Lipid profile of ACC1 (Acaca)-deficient versus control mouse T follicular helper cells after LCMV infection

Acetyl-CoA carboxylase 1, encoded by Acaca, converts acetyl-CoA to malonyl-CoA. This is the committed step of de novo fatty acid synthesis, and malonyl-CoA also supplies the carbons for fatty acid chain elongation. Acaca-deficient or control donor CD4 T cells were transferred into recipient mice, which were then infected with LCMV. Eight days later, donor T follicular helper cells (CXCR5+ SLAM−) were sorted from the spleen and their lipids measured by targeted LC-MRM.

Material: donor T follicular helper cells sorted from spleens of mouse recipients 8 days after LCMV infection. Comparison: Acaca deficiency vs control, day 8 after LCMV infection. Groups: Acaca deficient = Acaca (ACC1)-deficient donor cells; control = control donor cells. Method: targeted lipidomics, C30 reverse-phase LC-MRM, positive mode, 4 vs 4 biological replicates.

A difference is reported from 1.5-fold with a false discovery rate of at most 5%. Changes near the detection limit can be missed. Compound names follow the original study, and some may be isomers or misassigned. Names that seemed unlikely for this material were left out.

Of 73 compounds tested, 4 were higher and 22 lower in “Acaca deficient” than in “control”.

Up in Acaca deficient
- Cer 18:1;O2/16:0	1.8x, 4/4 agree
- HexCer 18:1;O2/16:0	1.7x, 4/4 agree
- SM 18:0;O2/16:0	1.6x, 4/4 agree
- SM 18:1;O2/16:0	1.6x, 4/4 agree

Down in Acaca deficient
- CAR 18:2	3.4x, 4/4 agree
- SM 18:1;O2/24:0	2.7x, 4/4 agree
- TG 16:1_18:1_18:2	2.3x, 4/4 agree
- SM 18:1;O2/24:1	2.3x, 4/4 agree
- SM 18:1;O2/22:0	2.3x, 4/4 agree
- Cer 18:1;O2/24:0	2.3x, 4/4 agree
- HexCer 18:1;O2/22:0	2.2x, 4/4 agree
- TG 18:1_18:1_18:2	2.1x, 4/4 agree
- TG 16:0_18:2_18:2	2.1x, 4/4 agree
- Cer 18:0;O2/22:0	2x, 4/4 agree
- HexCer 18:1;O2/24:1	2x, 4/4 agree
- Cer 18:1;O2/22:0	2x, 4/4 agree
- HexCer 18:1;O2/24:0	2x, 4/4 agree
- Cer 18:1;O2/24:1	1.9x, 4/4 agree
- TG 18:1_18:2_18:2	1.9x, 4/4 agree
- LPC O-18:0	1.8x, 4/4 agree
- TG 18:0_18:1_18:2	1.8x, 4/4 agree
- PE P-16:0_20:4	1.7x, 4/4 agree
- TG 16:0_18:1_18:2	1.7x, 4/4 agree
- PE P-16:0_22:5	1.6x, 4/4 agree
- CAR 18:0	1.5x, 4/4 agree
- LPC O-18:1	1.5x, 4/4 agree

In ACC1-deficient cells, sphingomyelins, ceramides and hexosylceramides with very-long C22–C24 acyl chains are lower, while the C16:0 forms of the same classes are higher. That pattern fits reduced malonyl-CoA for chain elongation. Several triglycerides and ether-linked lipids are also lower; the sorted cells were collected into complete culture medium, which may contribute some neutral lipids.